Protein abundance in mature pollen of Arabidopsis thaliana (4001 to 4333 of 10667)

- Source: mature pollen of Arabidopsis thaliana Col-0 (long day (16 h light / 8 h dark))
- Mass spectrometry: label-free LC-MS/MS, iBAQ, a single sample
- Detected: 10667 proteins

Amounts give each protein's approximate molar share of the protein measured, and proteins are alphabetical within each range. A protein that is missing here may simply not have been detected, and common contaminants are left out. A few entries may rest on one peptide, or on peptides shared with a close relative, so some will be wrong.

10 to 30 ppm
AAO2 (Indole-3-acetaldehyde oxidase); ABCB27 (ABC transporter B family member 27); ACA5 (Alpha carbonic anhydrase 5); ACLA-2 (ATP-citrate synthase alpha chain protein 2); ALMT4 (Aluminum-activated malate transporter 4); AMSH3 (AMSH-like ubiquitin thioesterase 3); AP5M (AP-5 complex subunit mu); APRF1 (Protein ANTHESIS POMOTING FACTOR 1); APY7 (Probable apyrase 7); ASG2 (Protein ALTERED SEED GERMINATION 2); At1g04945 (Box C/D snoRNA protein 1); At1g10740 (Alpha/beta-Hydrolases superfamily protein); At1g11170 (Lysine ketoglutarate reductase trans-splicing-like protein (DUF707)); At1g11390 (Protein kinase superfamily protein); At1g12760 (E3 ubiquitin-protein ligase At1g12760); At1g13130 (At1g13130); At1g13730 (At1g13730); At1g14910 (Putative clathrin assembly protein At1g14910); At1g19240 (T29M8.11); At1g23070 (Protein LAZ1 homolog 2); AT1G25211; At1g25375 (Metallo-hydrolase/oxidoreductase superfamily protein); At1g28590 (GDSL esterase/lipase At1g28590); At1g30540 (N-acetyl-D-glucosamine kinase); At1g31160 (HINT 2).
AT1G34220; AT1G34350; At1g47970 (At1g47970); At1g61240 (Lysine ketoglutarate reductase trans-splicing-like protein (DUF707)); At1g61690 (At1g61690); At1g63010 (SPX domain-containing membrane protein At1g63010); At1g66520 (Methionyl-tRNA formyltransferase, mitochondrial); At1g73460 (Uncharacterized protein At1g73460); AT1G75160; At2g03270 (DNA helicase); At2g16940 (At2g16940); At2g18510 (Splicing factor 3B subunit 4); At2g25830 (Probable transcriptional regulatory protein At2g25830); At2g26780 (ARM repeat superfamily protein); At2g30105 (LRR repeats and ubiquitin-like domain-containing protein At2g30105); At2g32240 (At2g32240/F22D22.1); At2g37240 (Thioredoxin-like protein AAED1, chloroplastic); At2g37690 (phosphoribosylaminoimidazole carboxylase); At2g39630 (Nucleotide-diphospho-sugar transferases superfamily protein); At2g40800 ((thale cress) hypothetical protein); At2g43780 (At2g43780/F18O19.11); At2g45330 (2'-phosphotransferase); At3g01311 (Actin cross-linking protein, putative (DUF569)); At3g01380 (GPI ethanolamine phosphate transferase 1); At3g01850 (Ribulose-phosphate 3-epimerase).
At3g02910 (Putative gamma-glutamylcyclotransferase At3g02910); At3g04360 (Calcium-dependent lipid-binding (CaLB domain) family protein); At3g07140 (GPI transamidase component Gpi16 subunit family protein); At3g08960 (ARM repeat superfamily protein); At3g09350 (Fes1A); At3g10030 (UMP kinase); At3g10290 (Probable sugar phosphate/phosphate translocator At3g10290); At3g11320 (Probable sugar phosphate/phosphate translocator At3g11320); At3g12590 (Uncharacterized protein); At3g13410 (2-C-methyl-D-erythritol 4-phosphate cytidylyltransferase); At3g15180 (ARM repeat superfamily protein); At3g15350 (AT3g15350/K7L4_15); At3g17365 (S-adenosyl-L-methionine-dependent methyltransferases superfamily protein); At3g18430 (Calcineurin b subunit (Protein phosphatase 2b regulatory subunit)-like protein); At3g20040 (Hexokinase-4); At3g22980 (Elongation factor-like 1); AT3G24100; At3g28220 (AT3g28220/T19D11_3); At3g28850 (Uncharacterized protein At3g28850); At3g29180 (AT3G29180 protein); At3g44190 (FAD/NAD(P)-binding oxidoreductase family protein); At3g47120 (Zinc finger CCCH domain-containing protein 42); At3g48140 ((thale cress) hypothetical protein); At3g48450 (At3g48450); At3g50370 (Uncharacterized protein).
At3g50940 (AAA-ATPase At3g50940); At3g51980 (Nucleotide exchange factor Fes1 domain-containing protein); AT3G53990; At3g56680 (Single-stranded nucleic acid binding R3H protein); At3g57200 (Glycosyltransferase-like At3g57200); At3g58240 (MATH domain and coiled-coil domain-containing protein At3g58240); At3g59020 (Importin beta-like SAD2 homolog); At3g61480 (Quinoprotein amine dehydrogenase, beta chain-like RIC1-like guanyl-nucleotide exchange factor); At3g62530 (Uncharacterized protein At3g62530); AT4G02120; At4g07390 (Mannose-P-dolichol utilization defect 1 protein homolog 2); At4g08280 (Glutaredoxin-like protein); At4g09630 (Transmembrane protein (DUF616)); At4g10360 (AT4G10360 protein); At4g10430 (TMPIT-like protein); At4g15790 (Uncharacterized protein); At4g15955 (Alpha/beta-Hydrolases superfamily protein); At4g17070 (PPIase cyclophilin-type domain-containing protein); At4g18440 (Adenylosuccinate lyase); At4g19150 (Ankyrin repeat family protein); At4g20720 (GD3B); AT4G20760; At4g21660 (Spliceosome associated protein-like); At4g22300 (Probable carboxylesterase SOBER1-like); AT4G22720.
At4g23330 (BLOC-1-related complex subunit 6 C-terminal helix domain-containing protein); At4g24130 ((thale cress) hypothetical protein); At4g24160 (1-acylglycerol-3-phosphate O-acyltransferase); At4g27750 (ISI1); At4g28070 (AFG1-like ATPase family protein); At4g31790 (Probable diphthine methyl ester synthase); At4g34420 (P-loop containing nucleoside triphosphate hydrolases superfamily protein); At4g37330 (Cytochrome P450 like protein); AT4G38500; At4g38930 (Ubiquitin fusion degradation UFD1 family protein); At5g02140 (Pathogenesis-related thaumatin superfamily protein); At5g03430 (FAD synthase); At5g04710 (aspartyl aminopeptidase); At5g05100 ((thale cress) hypothetical protein); At5g06120 (ARM repeat superfamily protein); At5g06240 (Emb2735); AT5G08540; At5g09390 (OCRE domain-containing protein); At5g09880 (Splicing factor-like protein); At5g11500 (NFACT RNA-binding domain-containing protein); At5g12260 (Uncharacterized protein); At5g12320 ((thale cress) hypothetical protein); At5g12410 (THUMP domain-containing protein); At5g14480 (Beta-1,4-N-acetylglucosaminyltransferase family protein); At5g14500 (glucose-6-phosphate 1-epimerase).
At5g16010 (3-oxo-5-alpha-steroid 4-dehydrogenase family protein); At5g18630 (Alpha/beta-Hydrolases superfamily protein); At5g18910 (non-specific serine/threonine protein kinase); At5g19150 (ATP-dependent (S)-NAD(P)H-hydrate dehydratase); AT5G19290; At5g20050 (Probable receptor-like protein kinase At5g20050); At5g27490 (Protein YIP); At5g35090 (At5g35090); At5g36290 (GDT1-like protein 3); At5g38890 (At5g38890); At5g39590 ((thale cress) hypothetical protein); At5g42370 (PhoD-like phosphatase metallophosphatase domain-containing protein); AT5G43100; At5g46070 (Uncharacterized protein At5g46070); At5g46850 (Phosphatidylinositol-glycan biosynthesis class X-like protein); At5g47310 ((thale cress) hypothetical protein); At5g47840 (Adenylate kinase 2, chloroplastic); At5g48440 (FAD-dependent oxidoreductase domain-containing protein 1); At5g49540 (ER membrane protein complex subunit 6); At5g50100 (Uncharacterized protein At5g50100, chloroplastic); At5g52180 (Dbj|BAA83359.1); At5g52882 (AT5G52882 protein); AT5G54870; At5g57610 (Protein kinase domain-containing protein); At5g58330 (Malate dehydrogenase [NADP], chloroplastic).
At5g58410 (E3 ubiquitin-protein ligase listerin); At5g58510 (Rab3 GTPase-activating protein catalytic subunit); At5g58530 (Glutaredoxin domain-containing protein); At5g59350 (Transmembrane protein); At5g64270 (Nuclear protein-like); At5g64500 (Probable sphingolipid transporter spinster homolog 2); At5g65687 (Probable sphingolipid transporter spinster homolog 1); ATARLB1; ATEXO70H5; ATG6 (Beclin-1-like protein); ATG7 (Ubiquitin-like modifier-activating enzyme atg7); ATG8D (Autophagy-related protein 8d); ATJ1 (Chaperone protein dnaJ 1, mitochondrial); ATR1 (NADPH--cytochrome P450 reductase 1); ATS1 (Glycerol-3-phosphate acyltransferase, chloroplastic); AUXI1 (Auxilin-related protein 1); BGAL4 (Beta-galactosidase 4); BGAL8 (Beta-galactosidase 8); BGLU40 (Beta-glucosidase 40); CAM1; CBP20 (Nuclear cap-binding protein subunit 2); CBSDUF2 (DUF21 domain-containing protein At4g14230); CCR4-1 (Carbon catabolite repressor protein 4 homolog 1); CCR4-5 (Carbon catabolite repressor protein 4 homolog 5); CDC48D (Cell division control protein 48 homolog D).
CDC5 (Cell division cycle 5-like protein); CHLI2 (Magnesium-chelatase subunit ChlI-2, chloroplastic); CHX25 (Cation/H(+) antiporter 25); CLPS3 (Protein CLP1 homolog); CML27 (Probable calcium-binding protein CML27); COAD (Phosphopantetheine adenylyltransferase); COX6B-2 (Cytochrome c oxidase subunit 6b-2); CPK17 (Calcium-dependent protein kinase 17); CPK30 (Calcium-dependent protein kinase 30); CPN60B3 (Chaperonin 60 subunit beta 3, chloroplastic); CpNIFS3 (Probable L-cysteine desulfhydrase, chloroplastic); CSN8 (COP9 signalosome complex subunit 8); CUL4 (Cullin-4); CYP38 (Peptidyl-prolyl cis-trans isomerase CYP38, chloroplastic); CYP71 (Peptidyl-prolyl cis-trans isomerase CYP71); DBR1 (Lariat debranching enzyme); DCP5-L (Decapping 5-like protein); DEK2 (DEK domain-containing chromatin-associated protein 2); DSP4 (Phosphoglucan phosphatase DSP4, chloroplastic); ELD1 (Glycosyltransferase-like KOBITO 1); emb2742; EMB2756; EMB2769; FAH (Fumarylacetoacetase); FAH1 (Dihydroceramide fatty acyl 2-hydroxylase FAH1).
FKGP (Bifunctional fucokinase/GDP-fucose pyrophosphorylase); FPGS2 (Folylpolyglutamate synthase); FTSZ1 (Cell division protein FtsZ homolog 1, chloroplastic); GAE5 (UDP-glucuronate 4-epimerase 5); GB210 (Nuclear pore complex protein GP210); GILP (GSH-induced LITAF domain protein); GK-2 (Guanylate kinase 2); GLUTRBP (Glutamyl-tRNA reductase-binding protein, chloroplastic); GLY1 (Glycerol-3-phosphate dehydrogenase [NAD(+)] 2, chloroplastic); GNAT9 (GCN5-related N-acetyltransferase 9); GRV2 (DnaJ homolog subfamily C GRV2); GRXC3 (Glutaredoxin-C3); GSA1 (Glutamate-1-semialdehyde 2,1-aminomutase 1, chloroplastic); GSTU16 (Glutathione S-transferase U16); HISN2 (Histidine biosynthesis bifunctional protein hisIE, chloroplastic); HMGB4 (High mobility group B protein 4); HPCA1 (Leucine-rich repeat receptor protein kinase HPCA1); HSP70-4 (Heat shock 70 kDa protein 4); HSP90-4 (Heat shock protein 90-4); IBR5 (Protein-tyrosine-phosphatase IBR5); IDH2 (Isocitrate dehydrogenase [NAD] regulatory subunit 2, mitochondrial); IDM3 (Increased DNA methylation 3); IMDH3 (3-isopropylmalate dehydrogenase 3, chloroplastic); KAT3 (Potassium channel KAT3); KCS11 (3-ketoacyl-CoA synthase 11).
KIN13A (Kinesin-like protein KIN-13A); KIN14E (Kinesin-like protein KIN-14E); LACS3 (Long chain acyl-CoA synthetase 3); LCV1 (Protein LIKE COV 1); LON2 (Lon protease homolog 2, peroxisomal); LPP3 (Putative lipid phosphate phosphatase 3, chloroplastic); LRX5 (Leucine-rich repeat extensin-like protein 5); LST8-1 (Target of rapamycin complex subunit LST8-1); LTPG23 (Non-specific lipid transfer protein GPI-anchored 23); MAN2 (Mannan endo-1,4-beta-mannosidase 2); MAP65-2 (65-kDa microtubule-associated protein 2); MBD2 (Methyl-CpG-binding domain-containing protein 2); MDIS2 (Protein MALE DISCOVERER 2); MEFG2 (Elongation factor G-2, mitochondrial); MFDR (NADPH:adrenodoxin oxidoreductase, mitochondrial); MIOX1 (Inositol oxygenase 1); MOCS2 (Molybdopterin synthase catalytic subunit); NAGS1 (Probable amino-acid acetyltransferase NAGS1, chloroplastic); NHX1 (Sodium/hydrogen exchanger 1); NIT4 (Bifunctional nitrilase/nitrile hydratase NIT4); NLP2 (Deaminated glutathione amidase, chloroplastic/cytosolic); NPSN13 (Novel plant SNARE 13); NUA (Nuclear-pore anchor); OFUT36 (O-fucosyltransferase 36); PAB6 (Polyadenylate-binding protein 6).
PAH1 (Phosphatidate phosphatase PAH1); PAH2 (Phosphatidate phosphatase PAH2); PAO3 (Polyamine oxidase 3); PAT (Bifunctional aspartate aminotransferase and glutamate/aspartate-prephenate aminotransferase); PAT09 (Probable protein S-acyltransferase 9); PCS1 (Glutathione gamma-glutamylcysteinyltransferase 1); PHL7 (Myb family transcription factor PHL7); PHYL2.2 (Phytolongin Phyl2.2); PLMT (Phosphatidyl-N-methylethanolamine N-methyltransferase); PPC3-1.2 (Probable protein phosphatase 2C 20); PPC4-2 (Probable protein phosphatase 2C 21); PPOX1 (Protoporphyrinogen oxidase 1, chloroplastic); PPX1 (Serine/threonine-protein phosphatase PP-X isozyme 1); PRA1A2 (PRA1 family protein A2); PRA1B2 (PRA1 family protein B2); PRK2 (Pollen receptor-like kinase 2); PRMT10 (Protein arginine N-methyltransferase PRMT10); PRP31 (U4/U6 small nuclear ribonucleoprotein Prp31 homolog); PRS2 (Ribose-phosphate pyrophosphokinase 2, chloroplastic); PSAE2 (Photosystem I reaction center subunit IV B, chloroplastic); PUB7 (U-box domain-containing protein 7); PUMY (Pseudouridine-5'-phosphate glycosidase); PUR2 (Phosphoribosylamine--glycine ligase, chloroplastic); QPT (Nicotinate-nucleotide pyrophosphorylase [carboxylating], chloroplastic); RABG3E (Ras-related protein RABG3e).
RANBPM (Ran-binding protein M homolog); RBK2 (Receptor-like cytosolic serine/threonine-protein kinase RBK2); RBL1 (RHOMBOID-like protein 1); RER1 (Protein RETICULATA-RELATED 1, chloroplastic); RH1 (DEAD-box ATP-dependent RNA helicase 1); RH12 (DEAD-box ATP-dependent RNA helicase 12); RH13 (DEAD-box ATP-dependent RNA helicase 13); RH21 (DEAD-box ATP-dependent RNA helicase 21); RKF1 (Probable LRR receptor-like serine/threonine-protein kinase RFK1); RLF (Cytochrome b5 domain-containing protein RLF); RMD5 (Protein RMD5 homolog); ROPGEF11 (Rop guanine nucleotide exchange factor 11); ROPGEF8 (Rho guanine nucleotide exchange factor 8); RPA2B (Replication protein A 32 kDa subunit B); RPS27AA (Ubiquitin-ribosomal protein eS31z fusion protein); RRP41L (Exosome complex component RRP41-like); S-ACP-DES5 (Stearoyl-[acyl-carrier-protein] 9-desaturase 5, chloroplastic); SBP2 (Selenium-binding protein 2); SCL30 (Serine/arginine-rich SC35-like splicing factor SCL30); SCL30A (Serine/arginine-rich SC35-like splicing factor SCL30A); SDH4 (Succinate dehydrogenase subunit 4, mitochondrial); SDR3c (Short-chain dehydrogenase reductase 3c); SEC1B (Protein transport Sec1b); SLD1 (Delta(8)-fatty-acid desaturase 1); SNAT2 (GCN5-related N-acetyltransferase 1, chloroplastic).
SNL5 (Paired amphipathic helix protein Sin3-like 5); SOL1 (Carboxypeptidase SOL1); SOUL-1; SPT16 (FACT complex subunit SPT16); SSRP1 (FACT complex subunit SSRP1); SUVH6 (Histone-lysine N-methyltransferase, H3 lysine-9 specific SUVH6); SYP131 (Putative syntaxin-131); TAP46 (PP2A regulatory subunit TAP46); TH1 (Thiamine biosynthetic bifunctional enzyme TH1, chloroplastic); TIC32 (Short-chain dehydrogenase TIC 32, chloroplastic); TPPA (Trehalose-phosphate phosphatase A); TPR14; TPS9 (Probable alpha,alpha-trehalose-phosphate synthase [UDP-forming] 9); TRE1 (Trehalase); TT9 (Protein TRANSPARENT TESTA 9); TTL (Uric acid degradation bifunctional protein TTL); UBC18 (Probable ubiquitin-conjugating enzyme E2 18); UBC32 (Ubiquitin-conjugating enzyme E2 32); UBP2 (Ubiquitin carboxyl-terminal hydrolase 2); UGE2 (UDP-glucose 4-epimerase 2); UGE5 (UDP-glucose 4-epimerase 5); UMK2 (Probable UMP-CMP kinase 2); UPF2 (Regulator of nonsense transcripts UPF2); UPF3 (Regulator of nonsense transcripts UPF3); UTR3 (UDP-galactose/UDP-glucose transporter 3).
VPS35A (Vacuolar protein sorting-associated protein 35A); VPS35C (Vacuolar protein sorting-associated protein 35C); VTI12 (Vesicle transport v-SNARE 12); WDR5A (COMPASS-like H3K4 histone methylase component WDR5A); XEG113 (Arabinosyltransferase XEG113); YLS7 (Protein YLS7); YLS8 (Thioredoxin-like protein YLS8); ZFWD2 (Zinc finger CCCH domain-containing protein 63).